Title: Marinobacter sp. CS1 filtrate and the extracellular metabolites of young Coscinodiscus radiatus

Young cells of the bloom-forming diatom Coscinodiscus radiatus were grown for 3 days either in cell-free filtrate of Marinobacter sp. CS1 or in control medium. Both media were f/2 seawater medium with extra silicate and eight added amino acids, and the bacterium had been grown in the filtrate medium before removal. CS1 filtrate inhibits diatom division and triggers the release of extracellular vesicles. The culture medium was profiled by LC-MS for a panel of annotated compounds centred on the methionine cycle.

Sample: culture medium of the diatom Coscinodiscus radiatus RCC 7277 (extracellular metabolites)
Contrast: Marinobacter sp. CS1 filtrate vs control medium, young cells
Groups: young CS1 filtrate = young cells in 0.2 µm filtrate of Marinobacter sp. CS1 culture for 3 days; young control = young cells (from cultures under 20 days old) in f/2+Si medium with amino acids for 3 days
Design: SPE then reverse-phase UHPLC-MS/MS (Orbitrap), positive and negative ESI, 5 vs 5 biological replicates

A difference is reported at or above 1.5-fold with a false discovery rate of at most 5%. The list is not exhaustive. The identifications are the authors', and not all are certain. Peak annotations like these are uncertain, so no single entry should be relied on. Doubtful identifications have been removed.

Of 19 compounds compared, 2 were higher and 2 lower in “young CS1 filtrate” than in “young control”.

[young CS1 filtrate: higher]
Adenine: 14-fold, 5/5 agree, q=0.001; 5'-Methylthioadenosine: 1.7-fold, 5/5 agree, q=0.02.

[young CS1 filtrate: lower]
2,3-Dihydroxypropane-1-sulfonic acid: 3.7-fold, 5/5 agree, q=0.005; Betaine: 3.1-fold, 5/5 agree, q=0.002.

Adenine rose about 14-fold and methylthioadenosine rose modestly, while 2,3-dihydroxypropane-1-sulfonate and betaine fell about three- to four-fold. Young cells in filtrate of a second bacterium, Mameliella sp. CS4, show a similar but weaker shift, so part of this may be a general response to bacterial filtrate. Because the filtrate itself carries bacterial metabolites, a rise in the medium need not mean the diatom released more.